gamma-Glu-Trp

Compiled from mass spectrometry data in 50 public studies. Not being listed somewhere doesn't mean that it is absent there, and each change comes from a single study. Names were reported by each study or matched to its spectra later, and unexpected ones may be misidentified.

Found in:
- blood plasma (Homo sapiens); 13 studies
- blood serum (Homo sapiens); 8 studies
- blood serum (Mus musculus); 7 studies
- feces (Homo sapiens); 2 studies
- blood plasma (Mus musculus); 2 studies
- whole plant (Arabidopsis thaliana); 1 study
- taproot (Beta vulgaris); 1 study
- liver (Bos grunniens); 1 study
- skin (Homo sapiens); 1 study
- patient-derived xenograft tumor (Homo sapiens with Mus musculus); 1 study
- breast tumor (Homo sapiens); 1 study
- pancreas (Homo sapiens); 1 study
- seed (Medicago truncatula); 1 study
- colorectal tumor (Mus musculus); 1 study
- lung (Mus musculus); 1 study
- lens fiber cells (Mus musculus); 1 study
- prostate (Mus musculus); 1 study
- placenta (Mus musculus); 1 study
- fetal serum (Mus musculus); 1 study
- striatum (Mus musculus); 1 study
- brain (Mus musculus); 1 study
- liver (Mus musculus); 1 study
- feces (Mus musculus); 1 study
- grain (Oryza sativa); 1 study
- blood serum (Rattus norvegicus); 1 study
- shoot (Solanum tuberosum); 1 study
- blood serum (Sus scrofa); 1 study
- grain (Triticum aestivum); 1 study
- fermented mung bean sour liquid (microbial community with Vigna radiata); 1 study

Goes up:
- high-fat diet vs standard diet, wild type, in blood serum of adult male C57BL/6J mice: 1.9-fold (n=4)
- high-fat diet vs standard diet, NQO1 transgenic, in blood serum of adult male C57BL/6J mice: 1.9-fold (n=5)

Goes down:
- Hi-MYC vs wild type, both on control diet, in dorsolateral prostate lobes of 24-week-old FVB mice: 2.1-fold (n=6)
- Hi-MYC vs wild type, both on high-fat diet, in dorsolateral prostate lobes of 24-week-old FVB mice: 2.5-fold (n=6)
- acute wound edge day 1 vs unwounded skin, in skin biopsies from the lower leg of older human adults: 1.7-fold (n=13)
- acute wound edge day 7 vs unwounded skin, in skin biopsies from the lower leg of older human adults: 2.4-fold (n=13)